**Cer 18:1;O3/26:0;O**

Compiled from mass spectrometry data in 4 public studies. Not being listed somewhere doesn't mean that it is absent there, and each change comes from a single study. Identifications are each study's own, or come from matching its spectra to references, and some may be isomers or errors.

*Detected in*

root (Arabidopsis thaliana)  2 studies
shoot (Arabidopsis thaliana)  2 studies
seed (Arabidopsis thaliana)  1 study
cultured cells (Candida albicans)  1 study

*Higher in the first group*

roots of 14-day-old Arabidopsis thaliana seedlings grown in vitro; tunicamycin (100 ng/ml) vs DMSO, ire1a ire1b double mutant: 1.6-fold (n=6)
roots of 14-day-old Arabidopsis thaliana seedlings grown in vitro; ire1a ire1b double mutant vs wild type, both on tunicamycin: 1.7-fold (n=6)
shoots of 14-day-old Arabidopsis thaliana seedlings grown in vitro; 100 ng/ml tunicamycin vs 0.01% DMSO mock, ire1a ire1b double mutant: 1.7-fold (n=6)
shoots of 14-day-old Arabidopsis thaliana seedlings grown in vitro; ire1a ire1b double mutant vs wild type, both on 0.003% DMSO mock: 1.7-fold (n=6)
shoots of 14-day-old Arabidopsis thaliana seedlings grown in vitro; ire1a ire1b double mutant vs wild type, both on 100 ng/ml tunicamycin: 1.5-fold (n=6)
shoots of 14-day-old Arabidopsis thaliana seedlings grown in vitro; tunicamycin (100 ng/ml) vs DMSO, ire1a ire1b double mutant: 2-fold (n=6)
shoots of 14-day-old Arabidopsis thaliana seedlings grown in vitro; ire1a ire1b double mutant vs wild type, both on tunicamycin: 1.7-fold (n=6)

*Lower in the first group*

shoots of 14-day-old Arabidopsis thaliana seedlings grown in vitro; IRE1A-complemented vs ire1a ire1b double mutant, both on tunicamycin: 1.6-fold (n=6)